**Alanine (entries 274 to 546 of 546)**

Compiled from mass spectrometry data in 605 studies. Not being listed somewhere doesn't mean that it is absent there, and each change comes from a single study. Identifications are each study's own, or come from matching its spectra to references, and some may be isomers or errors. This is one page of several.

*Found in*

- brown adipocytes (Mus musculus)	1 study
- sperm (Mus musculus)	1 study
- heart left ventricle (Mus musculus)	1 study
- group 2 innate lymphoid cells (Mus musculus)	1 study
- eosinophils (Mus musculus)	1 study
- feces (Mus musculus with Rhizopus microsporus)	1 study
- BV-2 cells (Mus musculus)	1 study
- tumor-associated macrophages (Mus musculus)	1 study
- frontal lobe (Mus musculus)	1 study
- feces (Mus musculus with Limosilactobacillus fermentum)	1 study
- 4T1 tumor (Mus musculus)	1 study
- MSIE cells (Mus musculus)	1 study
- mammary epithelial organoids (Mus musculus)	1 study
- subcutaneous adipose tissue (Mus musculus)	1 study
- liver tumor (Mus musculus)	1 study
- J2 macrophages (Mus musculus)	1 study
- J2 macrophages (Mus musculus with Cowpox virus)	1 study
- gut contents (Mus musculus)	1 study
- intestinal contents (Mus musculus with Escherichia coli)	1 study
- stomach (Mus musculus)	1 study
- small intestinal content (Mus musculus)	1 study
- lens (Mus musculus)	1 study
- lens fiber cells (Mus musculus)	1 study
- epididymal white adipose tissue (Mus musculus)	1 study
- skeletal muscle (Mus musculus)	1 study
- visceral white adipose tissue (Mus musculus)	1 study
- embryonic stem cells (Mus musculus)	1 study
- prostate (Mus musculus)	1 study
- placenta (Mus musculus)	1 study
- fetal serum (Mus musculus)	1 study
- Th1 cells (Mus musculus)	1 study
- entorhinal cortex (Mus musculus)	1 study
- primary visual cortex (Mus musculus)	1 study
- induced renal tubular epithelial cells (Mus musculus)	1 study
- mIMCD-3 cells (Mus musculus)	1 study
- uterus (Mus musculus)	1 study
- renal cortex (Mus musculus)	1 study
- renal medulla (Mus musculus)	1 study
- macrophages (Mus musculus)	1 study
- striatum (Mus musculus)	1 study
- Hoxb8-ER immortalized myeloid progenitors (Mus musculus)	1 study
- cultured cells (Mycobacterium tuberculosis)	1 study
- post-larva (Mytilus edulis)	1 study
- leaf (Nicotiana tabacum with Enterobacter hormaechei)	1 study
- head kidney monocytes/macrophages (Oreochromis niloticus)	1 study
- longissimus dorsi muscle (Oryctolagus cuniculus)	1 study
- rumen fluid (Ovis aries)	1 study
- blood plasma (Ovis aries)	1 study
- colonic contents (Ovis aries)	1 study
- feces (Ovis aries)	1 study
- blood serum (Ovis aries)	1 study
- rumen contents (Ovis aries)	1 study
- longissimus dorsi muscle (Ovis aries)	1 study
- fruit (Panax ginseng)	1 study
- root (Panicum virgatum with Laccaria bicolor)	1 study
- rhizome (Paris fargesii)	1 study
- rhizome (Paris forrestii)	1 study
- rhizome (Paris polyphylla)	1 study
- rhizome (Paris polyphylla var. yunnanensis)	1 study
- cultured cells (Pasteurella multocida)	1 study
- gill (Penaeus vannamei)	1 study
- mycelium (Penicillium italicum)	1 study
- cultured cells (Phaeodactylum tricornutum)	1 study
- leaf (Pisum sativum)	1 study
- phloem (Populus tremula)	1 study
- cambium (Populus tremula)	1 study
- expanding xylem (Populus tremula)	1 study
- mature xylem (Populus tremula)	1 study
- root (Populus tremula × Populus tremuloides)	1 study
- root (Populus trichocarpa)	1 study
- root (Populus x canescens)	1 study
- root (Populus x canescens with Paxillus involutus)	1 study
- cultured cells (Prochlorococcus marinus)	1 study
- cultured cells (Prymnesium sp.)	1 study
- cultured cells (Pseudomonas aeruginosa)	1 study
- cultured cells (Pseudomonas umsongensis)	1 study
- thallus (Ramalina farinacea)	1 study
- colon (Rattus norvegicus)	1 study
- esophagus (Rattus norvegicus)	1 study
- urine (Rattus norvegicus)	1 study
- left ventricle (Rattus norvegicus)	1 study
- NRK-49F cells (Rattus norvegicus)	1 study
- lung (Rattus norvegicus)	1 study
- feces (Rhinolophus ferrumequinum)	1 study
- callus (Rhododendron bailiense)	1 study
- gill (Scapharca subcrenata)	1 study
- shoot (Secale cereale)	1 study
- intestine (Seriola dumerili)	1 study
- liver (Silurus meridionalis)	1 study
- ovary (Solanum lycopersicum)	1 study
- cultured cells (Streptococcus pyogenes)	1 study
- cultured cells (Streptomyces clavuligerus)	1 study
- cultured cells (Streptomyces virginiae)	1 study
- embryo (Strongylocentrotus purpuratus)	1 study
- cultured cells (Sulfitobacter sp.)	1 study
- cecal content (Sus scrofa)	1 study
- blood plasma (Sus scrofa)	1 study
- jejunum (Sus scrofa)	1 study
- placenta (Sus scrofa)	1 study
- liver (Sus scrofa)	1 study
- longissimus dorsi muscle (Sus scrofa)	1 study
- cultured cells (Synechococcus sp.)	1 study
- cultured cells (Tetraselmis chuii)	1 study
- cultured cells (Thalassiosira sp.)	1 study
- spike (Triticum aestivum)	1 study
- grain flour (Triticum aestivum)	1 study
- grain (Triticum turgidum)	1 study
- epimastigotes (Trypanosoma cruzi)	1 study
- semen (Tursiops truncatus)	1 study
- seminal plasma (Tursiops truncatus)	1 study
- leaf (Undaria pinnatifida)	1 study
- berry (Vitis vinifera)	1 study
- leaf (Vitis vinifera)	1 study
- leaf (Withania somnifera)	1 study
- salt marsh sediment (microbial community)	1 study
- grassland soil (microbial community)	1 study
- pasture forage (microbial community)	1 study
- hindgut (microbial community with Apis mellifera)	1 study
- facial skin (microbial community with Mus musculus)	1 study
- anaerobic microcosm (microbial community)	1 study
- plastisphere (microbial community)	1 study
- supragingival dental plaque (microbial community with Homo sapiens)	1 study
- stinky tofu brine (microbial community with Glycine max)	1 study
- hindgut (microbial community with Bombus terrestris)	1 study
- rhizosphere soil (microbial community with Glycine max)	1 study

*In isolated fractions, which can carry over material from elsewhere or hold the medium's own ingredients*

- cultured cells, culture medium (Saccharomyces cerevisiae)	2 studies
- root, root exudates (Achillea millefolium)	1 study
- seedling, exudate (Arabidopsis thaliana)	1 study
- leaf surface, surface wash (Arabidopsis thaliana)	1 study
- cultured cells, extracellular vesicles (Bacillus subtilis)	1 study
- cultured cells, culture medium (Enterococcus faecalis)	1 study
- cultured cells, culture medium (Enterococcus faecium)	1 study
- cultured cells, cell extract (Escherichia coli)	1 study
- cultured cells, outer membrane vesicles (Escherichia coli)	1 study
- culture medium (Escherichia coli)	1 study
- cell lysate, cell extract (Escherichia coli)	1 study
- cultured cells, culture medium (Escherichia coli)	1 study
- root, root exudates (Galium mollugo)	1 study
- root, root exudates (Galium verum)	1 study
- glioblastoma stem cells, culture medium (Homo sapiens)	1 study
- glioblastoma stem cells, culture medium (Homo sapiens with Rattus norvegicus)	1 study
- Caco-2 cells, culture medium (Homo sapiens)	1 study
- cultured cells, culture medium (Klebsiella aerogenes)	1 study
- cultured cells, culture medium (Lacticaseibacillus rhamnosus)	1 study
- cultured cells, culture medium (Lactiplantibacillus plantarum)	1 study
- cultured cells, outer membrane vesicles (Lactococcus lactis)	1 study
- leaf surface, surface exudates (Lactuca sativa with Escherichia coli)	1 study
- bone marrow, blood plasma (Macaca mulatta with Plasmodium knowlesi)	1 study
- cultured cells, culture medium (Marinobacter adhaerens)	1 study
- cultured cells, culture medium (Morganella morganii)	1 study
- bone marrow-derived macrophages, culture medium (Mus musculus)	1 study
- MSIE cells, culture medium (Mus musculus)	1 study
- mammary epithelial organoids, culture medium (Mus musculus)	1 study
- mammary gland, culture medium (Mus musculus)	1 study
- adipocytes differentiated from stromal vascular cells, culture medium (Mus musculus)	1 study
- seawater, dissolved metabolites (Plexaura homomalla)	1 study
- seawater, dissolved metabolites (Porites astreoides)	1 study
- cultured cells, culture medium (Proteus mirabilis)	1 study
- cultured cells, culture medium (Providencia stuartii)	1 study
- root, root exudate (Prunus persica)	1 study
- seawater, dissolved metabolites (Ramicrusta textilis)	1 study
- brain organoids, culture medium (Rattus norvegicus)	1 study
- cultured cells, culture medium (Rhizopus microsporus)	1 study
- cultured cells, extracellular vesicles (Shewanella oneidensis)	1 study
- seawater, dissolved metabolites (Siderastrea siderea)	1 study
- cultured cells, culture medium (Staphylococcus aureus)	1 study
- cultured cells, culture medium (Streptomyces sp. HU2014)	1 study
- seawater, dissolved fraction (microbial community)	1 study
- biological soil crust, soil water (microbial community)	1 study
- coral reef seawater, dissolved organic matter (microbial community)	1 study

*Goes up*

- acute GvHD onset vs no GvHD, both after allogeneic stem cell transplant, in EDTA blood plasma of adults: 1.8x (n=12)
- transplant recipients at acute GvHD onset vs healthy sibling donors, in EDTA blood plasma of adults: 1.7x (n=12)
- tumour vs adjacent normal tissue, patients over 65, in breast tissue from women with hormone receptor-positive invasive breast cancer: 1.5x (n=9)
- Sphingomonas paucimobilis-conditioned vs uninoculated LB medium, in LB broth culture supernatant for Sphingomonas paucimobilis: 2.2x (n=3)
- human serum vs RPMI medium, in Staphylococcus aureus strain BPH2760 cells: 2x (n=6)
- human serum vs RPMI medium, in Staphylococcus aureus strain BPH2819 cells: 2.8x (n=6)
- human serum vs RPMI medium, in Staphylococcus aureus strain BPH2900 cells: 2.9x (n=6)
- human serum vs RPMI medium, in Staphylococcus aureus strain BPH2947 cells: 2.7x (n=6)
- human serum vs RPMI medium, in Staphylococcus aureus strain BPH2986 cells: 1.9x (n=6)
- coevolved yeast isolate 1 vs parental strain, in culture medium of Saccharomyces cerevisiae S90 strains: 3.4x (n=3)
- strain KPC2 vs strain AJ218, both in RPMI 1640 medium, in cells of Klebsiella pneumoniae clinical isolate KPC2 vs cells of Klebsiella pneumoniae clinical isolate AJ218: 1.8x (n=6)
- pooled human serum vs RPMI 1640 medium, in cells of Streptococcus pyogenes strain SP444 (M4): 3.6x (n=6)
- pooled human serum vs RPMI 1640 medium, in cells of Streptococcus pyogenes strain PS006 (M28): 2.2x (n=6)
- pooled human serum vs RPMI 1640 medium, in cells of Streptococcus pyogenes strain HKU419 (M1T1): 3.6x (n=6)
- pooled human serum vs RPMI 1640 medium, in cells of Streptococcus pyogenes strain 5448 (M1T1): 1.5x (n=6)
- pooled human serum vs RPMI 1640 medium, in cells of Streptococcus pyogenes strain PS003 (M77): 2.4x (n=6)
- toluene vapour pre-exposure plus 0.1% toluene shock (60 min) vs no toluene, in efflux pump mutants, in Pseudomonas putida DOT-T1E efflux pump mutant cells (DOT-T1E-PS28 and DOT-T1E-18, pooled) grown in LB medium: 2.1x (n=8)
- IPTG plus PPDA vs no inducer, BL21(IL3) pET15b-eGFP, in methanol extracts of Escherichia coli BL21-derived expression strains grown in LB: 4.7x (n=3)
- pyruvate vs glucose as carbon source, in Escherichia coli K-12 cells grown in shake flasks: 1.6x (n=3)
- micrococcin P1 plasmid pD4-19 vs plasmid-free, in Staphylococcus aureus RN4220 cells grown 5 h in basic medium: 1.5x (n=3)
- 3 h UV-B vs control light, at 4 h, in Mesotaenium endlicherianum SAG 12.97 cells grown on solid medium: 2.2x (n=3)
- 3 h UV-B vs control light, at 5 h, in Mesotaenium endlicherianum SAG 12.97 cells grown on solid medium: 3.3x (n=3)
- 3 h UV-B vs control light, at 6 h, in Mesotaenium endlicherianum SAG 12.97 cells grown on solid medium: 3.9x (n=3)
- DSS-induced colitis vs untreated control, in feces of adult C57BL/6J mice: 2.3x (n=8)
- high-fat diet vs control diet, in feces of mice: 2.2x (n=3)
- bacterial colonization vs germ-free, at 9 weeks, in feces of gnotobiotic C57BL/6J mice: 3.3x (n=4)
- bacteria plus yeast colonization vs germ-free, at 9 weeks, in feces of gnotobiotic C57BL/6J mice: 1.7x (n=4)
- inflammatory bowel disease vs healthy controls, in human feces: 1.7x (n=43)
- colonized with full BeeCom vs microbiota-deprived, in hindguts of gnotobiotic Apis mellifera carnica worker bees: 2.1x (n=10)
- IDH1 overexpression vs empty vector, in human nasopharyngeal carcinoma HONE-1 cells: 1.5x (n=6)
- podophyllotoxin (20 mg/kg/day) vs control, in kidney of Sprague-Dawley rats: 1.9x (n=7)
- early-stage lung adenocarcinoma tumour vs paired normal adjacent tissue, in resected lung tissue from patients with early-stage lung adenocarcinoma: 1.8x (n=65)
- tumor (oncogenes induced) vs normal (never induced), in spent culture medium of 3D organoids grown from primary mammary epithelial cells of TetO-cMYC/TetO-Neu/MMTV-rtTA mice: 3x (n=4)
- yogurt (fermented) vs non-fermented milk, in lyophilized dairy products made from cow's milk: 2.5x (n=5)
- pollinated vs unpollinated, 2 days after anthesis, wild type, in ovaries of Solanum lycopersicum cv. Micro-Tom plants: 2.6x (n=6)
- pollinated vs unpollinated, 4 days after anthesis, wild type, in ovaries of Solanum lycopersicum cv. Micro-Tom plants: 1.8x (n=6)
- procera mutant vs wild type, unpollinated, 2 days after anthesis, in ovaries of Solanum lycopersicum cv. Micro-Tom plants: 2.1x (n=6)
- RBP6 induction (day 8) vs uninduced, in procyclic-form Trypanosoma brucei 29.13 cells carrying tetracycline-inducible RBP6 overexpression, grown in glucose-free SDM-80: 2.9x (n=3)
- 200 mM NaCl (24 h) vs no NaCl, wild type, in whole 11-day-old Arabidopsis thaliana seedlings grown on agar plates: 1.6x (n=3)
- heat 45 °C for 5 h vs unstressed control, in whole 11-day-old Arabidopsis thaliana Col-0 seedlings grown on agar plates: 4.2x (n=3)
- primed heat (38 °C then 45 °C) vs unstressed control, in whole 11-day-old Arabidopsis thaliana Col-0 seedlings grown on agar plates: 3.6x (n=3)
- water deficit (2 h air desiccation) vs unstressed control, in whole 11-day-old Arabidopsis thaliana Col-0 seedlings grown on agar plates: 1.8x (n=3)
- NaCl up to 150 mM vs no added salt, in shoots of Lotus japonicus MG20 plants: 1.7x (n=6)

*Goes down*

- cisplatin (10 µM, 24 h) vs control, in cisplatin-resistant human A2780/DDP ovarian cancer cells: 2x (n=3)
- Newcastle disease virus infection (MOI 3, 24 h) vs mock, in human A549 lung carcinoma cells: 2x (n=5)
- high-fat diet vs standard diet, wild type, in blood serum of adult male C57BL/6J mice: 1.8x (n=4)
- high-fat diet vs standard diet, NQO1 transgenic, in blood serum of adult male C57BL/6J mice: 1.7x (n=5)
- critical vs asymptomatic COVID-19, in serum of adult COVID-19 patients without major comorbidities: 1.8x (n=5)
- fatal vs asymptomatic COVID-19, in serum of adult COVID-19 patients without major comorbidities: 1.8x (n=16)
- 14-day nutrient starvation vs 24 h growth, wild type, in Chlamydomonas reinhardtii cells: 2.2x (n=5)
- 14-day nutrient starvation vs 24 h growth, vip1-1 mutant, in Chlamydomonas reinhardtii cells: 2.2x (n=5)
- ASN2 deletion vs wild type, in Candida glabrata cells cultured in DMEM for 3 h: 1.7x (n=6)
- atg1Δ vs ATG1-complemented, 48 h after inoculation, in Candida albicans cells grown in YPD batch culture: 1.9x (n=3)
- atg1Δ vs ATG1-complemented, 72 h after inoculation, in Candida albicans cells grown in YPD batch culture: 3.6x (n=3)
- 48 h vs 24 h after inoculation (after glucose depletion), ATG1-complemented strain, in Candida albicans cells grown in YPD batch culture: 5.1x (n=3)
- 72 h vs 24 h after inoculation (after glucose depletion), ATG1-complemented strain, in Candida albicans cells grown in YPD batch culture: 4.1x (n=3)
- pooled human serum vs RPMI medium (2 h), in cells of the clinical Escherichia coli isolate B36: 3.9x (n=6)
- pooled human serum vs RPMI medium (2 h), in cells of the clinical Escherichia coli isolate MS14384: 3.9x (n=6)
- pooled human serum vs RPMI medium (2 h), in cells of the clinical Escherichia coli isolate MS14386: 3x (n=6)
- pooled human serum vs RPMI medium (2 h), in cells of the clinical Escherichia coli isolate MS14387: 2x (n=6)
- RPMI + galactose vs RPMI + glucose, in cells of Streptococcus pneumoniae ear isolate 947 (serotype 14): 1.7x (n=6)
- stationary phase (1 d) vs exponential phase, on glucose, in Escherichia coli K-12 cells grown in shake flasks: 5.4x (n=3)
- stationary phase (3 d) vs exponential phase, on glucose, in Escherichia coli K-12 cells grown in shake flasks: 3x (n=3)
- adapted citZ mutant vs initial transformant, both carrying pD4-19, in Staphylococcus aureus RN4220 cells grown 5 h in basic medium: 1.7x (n=3)
- Pkm2 knockout (4-hydroxytamoxifen-induced Cre-ER) vs wild type, in immortalized mouse embryonic fibroblasts (Pkm2 floxed, Cre-ER): 1.6x (n=4)
- functional constipation vs healthy, in feces of adults: 1.7x (n=21)
- 8 weeks after transfer to LBNL (LBNL chow) vs at UNC (UNC chow), in feces of Collaborative Cross mice: 1.9x (n=48)
- paeonol 50 mg/kg vs vehicle, both with 3% DSS colitis, in feces of male BALB/c mice: 2.3x (n=7)
- antibiotic treatment vs untreated, in feces of female C57BL/6J mice: 1.6x (n=8)
- hd4 mutant vs wild type, in dehusked grain of Hassawi red rice (Oryza sativa): 1.5x (n=3)
- multiplex Hd2/Hd4/Hd5/GS3/GN1a/Sd1 mutant vs wild type, in dehusked grain of Hassawi red rice (Oryza sativa): 2.4x (n=3)
- 2.5 mM metformin vs untreated (48 h), both in 5 mM glucose, in human HepG2 hepatocellular carcinoma cells: 4x (n=6)
- 24 h glucose deprivation then glucose restored vs glucose throughout, in human HepG2 hepatocellular carcinoma cells: 1.7x (n=6)
- glucose-free vs 5 mM glucose for 48 h after 24 h metformin, in human HepG2 hepatocellular carcinoma cells: 4.6x (n=5)
- BeeCom lacking Snodgrassella vs full BeeCom, in hindguts of gnotobiotic Apis mellifera carnica worker bees: 1.6x (n=13)
- glucose deprivation (14 h) vs high glucose, in human HSC-3 oral squamous cell carcinoma cells: 1.8x (n=5)
- unilateral ureteral obstruction (14 days) vs sham, Insig1 flox/flox controls, in left kidneys of male C57BL/6J mice: 1.6x (n=5)
- 40 vs 20 days after topping, field site LF, in leaves of field-grown Nicotiana tabacum cv. K326 plants: 2.2x (n=3)
- 56 days (pod filling) vs 42 days (flowering), uninoculated, in youngest fully developed leaves of pea (Pisum sativum cv. Finale) plants grown under phosphate deficiency: 5.9x (n=6)
- residual vs tumor, in spent culture medium of 3D organoids grown from primary mammary epithelial cells of TetO-cMYC/TetO-Neu/MMTV-rtTA mice: 1.9x (n=4)
- winter vs summer, in needles of mature Cryptomeria fortunei trees: 2.6x (n=3)
- LPS (100 ng/ml, 24 h) vs untreated, in polar metabolite extracts of mouse RAW 264.7 macrophage cells: 3.7x (n=3)
- low potassium (2 weeks) vs control, barren-tolerant ecotype GS2, in roots of wild soybean (Glycine soja) plants: 2x (n=4)
- prolonged 300 mM mannitol vs water, lhy-10 RNAi line, in roots of potted hybrid aspen (Populus tremula × P. tremuloides) plants: 5.2x (n=4)
- prolonged 300 mM mannitol vs water, prr7-5 RNAi line, in roots of potted hybrid aspen (Populus tremula × P. tremuloides) plants: 1.8x (n=4)
- 42 vs 28 days after flowering, cultivar Nipponbare, in developing grains of field-grown rice (Oryza sativa): 2.3x (n=4)
- 14 vs 7 days after flowering, cultivar 9311, in developing grains of field-grown rice (Oryza sativa): 7.1x (n=4)
- 27 h vs 15 h imbibition, Col seeds, in non-dormant imbibed seeds of Arabidopsis thaliana: 1.8x (n=3)
- 27 h vs 15 h imbibition, Cvi seeds, in non-dormant imbibed seeds of Arabidopsis thaliana: 1.9x (n=3)
- cultivar Hopi Red Dye vs Golden Giant, in mature grains of Amaranthus cruentus: 1.5x (n=3)
- NaCl up to 150 mM vs no added salt, in shoots of Lotus corniculatus var. San Gabriel plants: 1.5x (n=6)
- gradual NaCl up to 150 mM vs no added salt, in shoots of Lotus uliginosus LE G27 plants: 2.2x (n=5)
- 6 days of water withholding vs well watered, wild type, in shoots of 4-week-old soil-grown Arabidopsis thaliana plants: 1.5x (n=5)
- 50 mM NaCl from germination vs no salt, in shoots of 28-day-old soil-grown Lotus japonicus Gifu plants: 1.5x (n=7)
- 50 mM NaCl from germination vs no salt, in shoots of soil-grown Lotus japonicus Gifu plants at 28 days: 1.5x (n=6)
- acute wound edge day 1 vs unwounded skin, in skin biopsies from the lower leg of older human adults: 1.5x (n=13)
- acute wound edge day 7 vs unwounded skin, in skin biopsies from the lower leg of older human adults: 1.5x (n=13)
- chronic venous ulcer edge vs unwounded skin, in skin biopsies from the lower leg of older human adults: 1.8x (n=9)
- deoxynivalenol vs water mock at 96 h, cultivar Remus, in treated spikelets with rachis from flowering ears of Triticum aestivum: 1.5x (n=5)
- deoxynivalenol vs water mock at 24 h, parent line CM, in treated spikelets with rachis from flowering ears of Triticum aestivum: 1.5x (n=5)
- Acetobacter fabarum growth (72 h) vs mock incubation (72 h), in sterile-filtered whey from cow milk fermented 72 h by Lactococcus lactis: 1.6x (n=3)

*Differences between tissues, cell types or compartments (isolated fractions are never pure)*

- hepatic vein vs arterial serum, during insulin clamp, in Homo sapiens blood serum: 1.8x lower (n=8)
- induced renal tubular epithelial cells vs the embryonic fibroblasts they were reprogrammed from, both untreated, in Mus musculus: 3.6x higher (n=3)